== Colonic short-chain fatty acids in a post-infectious IBS mouse model versus healthy controls ==

Male C57BL/6J mice were infected orally with Citrobacter rodentium. Once the infection had cleared, they were put through ten days of water avoidance stress, which models diarrhoea-predominant, post-infectious irritable bowel syndrome. Controls underwent sham stress without infection, and both groups were given PBS by gavage. Short-chain fatty acids in colon contents were measured by targeted GC-MS.

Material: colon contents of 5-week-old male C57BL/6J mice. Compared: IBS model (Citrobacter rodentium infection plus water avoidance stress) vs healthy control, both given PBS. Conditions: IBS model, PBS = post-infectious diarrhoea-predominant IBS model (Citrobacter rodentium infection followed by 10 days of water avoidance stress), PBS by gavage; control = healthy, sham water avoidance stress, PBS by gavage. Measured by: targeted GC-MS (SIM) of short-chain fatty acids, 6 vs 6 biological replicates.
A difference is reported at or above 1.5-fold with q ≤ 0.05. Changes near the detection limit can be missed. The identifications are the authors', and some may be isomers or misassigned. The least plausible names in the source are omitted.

Of 7 compounds compared, 2 were higher and none lower in “IBS model, PBS” than in “control”.

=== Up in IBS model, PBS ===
Isovaleric acid: 3.5x; Isobutyric acid: 2.8x.

Both acids that rise, isobutyric and isovaleric acid, are branched-chain fatty acids. Gut bacteria make them by fermenting the amino acids valine and leucine, so the rise points to a shift toward protein fermentation in the model.